Metabolite changes in Bacillus siamensis BT-9-1 colonies under saline–alkali stress, positive-ion LC-MS

Bacillus siamensis BT-9-1, an endophyte from root nodules of Sophora davidii, was grown for 5 days on yeast extract–mannitol agar at pH 7.5 or under saline–alkali conditions (pH 8.5 with 0.5% NaCl). Washed colonies were extracted with cold methanol and profiled by untargeted reverse-phase LC-MS in positive ion mode. Bacteria exposed to salt commonly accumulate compatible solutes, small molecules that balance osmotic pressure without disturbing enzymes.

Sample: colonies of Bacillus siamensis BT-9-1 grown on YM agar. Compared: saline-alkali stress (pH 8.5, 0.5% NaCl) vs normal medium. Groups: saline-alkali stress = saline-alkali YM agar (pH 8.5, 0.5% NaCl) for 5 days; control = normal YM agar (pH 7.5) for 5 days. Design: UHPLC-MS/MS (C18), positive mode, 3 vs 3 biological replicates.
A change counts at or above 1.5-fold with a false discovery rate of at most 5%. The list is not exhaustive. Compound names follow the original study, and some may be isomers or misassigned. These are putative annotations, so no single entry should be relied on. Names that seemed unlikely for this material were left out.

Of 31 compounds compared, 15 were higher and 5 lower in “saline-alkali stress” than in “control”.

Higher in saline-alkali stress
• Betaine	14×
• Pantetheine	7.4×
• Glutamic acid	5.5×
• N-Acetylornithine	4.9×
• 5'-Methylthioadenosine	4.4×
• N6-Acetyllysine	2.8×
• Pyridoxal 5'-phosphate	2.8×
• Histidine	2.8×
• Riboflavin	2.5×
• Thr-Leu	2.3×
• Threonine	2.3×
• Xanthine	2.2×
• Guanosine	1.7×
• Lysine	1.7×
• Adenosine	1.7×

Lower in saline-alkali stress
• Spermidine	9.7×
• cAMP	4.5×
• Pantothenic acid	2.8×
• Ala-Lys	2.2×
• LPE 15:0	2.1×

Betaine, a classic compatible solute that Bacillus can take up from yeast-extract media, rises most strongly, and glutamic acid, another osmoprotectant in Bacillus, is also higher. Spermidine and cAMP fall markedly, while 5'-methylthioadenosine, a by-product of polyamine synthesis, rises.